Caecal bile acids in C57BL/6J mice fed normal chow supplemented with bile acids

Male C57BL/6J mice received normal chow, either plain or supplemented with bile acids, for 56 days, and bile acids in their caecal contents were quantified by targeted UPLC-MS/MS. The study used this feeding to test whether a larger intestinal bile acid pool, like the one a high-fat diet produces, is enough to reshape the gut microbiota. The composition of the bile acid supplement is not specified.

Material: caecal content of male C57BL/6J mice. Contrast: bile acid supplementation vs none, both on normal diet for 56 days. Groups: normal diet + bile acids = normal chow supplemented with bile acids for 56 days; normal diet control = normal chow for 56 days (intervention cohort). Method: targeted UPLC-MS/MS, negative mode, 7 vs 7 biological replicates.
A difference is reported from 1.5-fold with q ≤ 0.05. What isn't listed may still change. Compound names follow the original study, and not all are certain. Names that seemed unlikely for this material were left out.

Of 23 compounds tested, 5 were higher and none lower in “normal diet + bile acids” than in “normal diet control”.

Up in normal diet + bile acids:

| name | fold change |
| --- | --- |
| Cholic acid | 7.9x |
| Taurodeoxycholic acid | 3.9x |
| Deoxycholic acid | 2.8x |
| Taurocholic acid | 2.1x |
| Hyocholic acid | 1.9x |

Cholic acid rose most, together with taurocholic acid, deoxycholic acid, taurodeoxycholic acid and hyocholic acid. Because the supplement's composition is not given, some of these increases may reflect ingested compounds rather than changes in host synthesis or bacterial conversion.